**Plasmodium falciparum trophozoite metabolites after the ITD Cpd 55, the spiroindolone NITD246 and their inactive analogues**

Magnetically enriched P. falciparum 3D7 trophozoites in human red blood cells were exposed for 2.5 hours to Cpd 55 or NITD246 at ten times the IC50, or to their inactive analogues. NITD246 is a fast-killing spiroindolone; this class is known to inhibit PfATP4, a parasite plasma-membrane sodium pump. Cpd 55 belongs to the fast-acting 5-aryl-2-amino-imidazothiadiazole (ITD) class, whose target is unknown. Each active compound was paired with a structurally related inactive analogue to separate drug action from scaffold effects.

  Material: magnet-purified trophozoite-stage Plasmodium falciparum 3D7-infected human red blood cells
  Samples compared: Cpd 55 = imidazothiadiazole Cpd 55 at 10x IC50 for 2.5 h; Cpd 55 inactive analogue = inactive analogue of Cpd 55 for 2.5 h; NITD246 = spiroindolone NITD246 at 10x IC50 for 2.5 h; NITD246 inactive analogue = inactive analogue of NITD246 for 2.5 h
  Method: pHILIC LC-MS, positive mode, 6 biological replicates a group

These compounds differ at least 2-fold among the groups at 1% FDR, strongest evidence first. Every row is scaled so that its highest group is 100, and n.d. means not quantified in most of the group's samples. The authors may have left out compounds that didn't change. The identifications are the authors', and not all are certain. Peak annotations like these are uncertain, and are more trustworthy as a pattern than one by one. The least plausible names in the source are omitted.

| metabolite | Cpd 55 | Cpd 55 inactive analogue | NITD246 | NITD246 inactive analogue |
| --- | --- | --- | --- | --- |
| Choline | 19 | 21 | 100 | 23 |
| Carbamoylaspartic acid | 69 | 89 | 11 | 100 |
| Glycerophosphocholine | 33 | 34 | 100 | 47 |
| ADP | 96 | 100 | 38 | 100 |
| AMP | 100 | 99 | 42 | 83 |

The NITD246 group stands apart: choline and glycerophosphocholine are highest there, while carbamoyl-aspartate, ADP and AMP are lowest. Cpd 55 and its inactive analogue show similar levels for these compounds. The replicates are triplicate incubations from two independent experiments, not independent biological samples.